== Serum metabolite differences in human liver cirrhosis versus healthy controls, positive-ion LC-MS ==

Fasting serum from hospitalized patients with liver cirrhosis was compared with serum from age- and sex-matched healthy people attending a physical examination. Patients with tumours, severe infection or other major organ disease were excluded. Metabolites were profiled by untargeted reverse-phase UPLC with high-resolution tandem mass spectrometry in positive ion mode. The diseased liver clears bile acids less efficiently and metabolizes many dietary compounds more slowly.

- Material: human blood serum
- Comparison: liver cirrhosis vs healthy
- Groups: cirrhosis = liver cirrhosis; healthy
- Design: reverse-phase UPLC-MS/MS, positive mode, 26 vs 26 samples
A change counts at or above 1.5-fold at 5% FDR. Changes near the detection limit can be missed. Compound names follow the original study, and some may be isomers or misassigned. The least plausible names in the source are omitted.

Of 100 compounds tested, 9 were higher and 15 lower in “cirrhosis” than in “healthy”.

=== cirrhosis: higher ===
Name	Fold change
Glycocholic acid	40×
Glycochenodeoxycholic acid	17×
12,13-DiHOME	3.4×
PC 16:0_16:0	2.2×
N1-Acetylspermidine	2×
Xanthine	2×
5'-Methylthioadenosine	1.8×
Hypoxanthine	1.6×
Anthranilic acid	1.6×

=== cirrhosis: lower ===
Compound	Fold change
Paraxanthine	13×
Theobromine	11×
Theophylline	9.2×
Caffeine	7.8×
Hippuric acid	3.9×
Trimethylamine N-oxide	3.2×
1-Methylxanthine	3.1×
Leu-Val	2.7×
Leu-Leu	2.3×
CAR 10:0	2×
N-Acetylornithine	2×
Asp-Leu	1.9×
gamma-Glu-Leu	1.9×
Nicotinuric acid	1.8×
Trigonelline	1.7×

Glycine-conjugated bile acids rise most in cirrhosis, with glycocholic acid about 40-fold and glycochenodeoxycholic acid about 17-fold higher. Caffeine and its metabolites paraxanthine, theobromine and theophylline are much lower, as are diet- and microbe-derived compounds such as hippuric acid, trimethylamine N-oxide and trigonelline. The controls were not hospitalized, so differences in coffee and food intake and in treatment likely account for part of the decreases.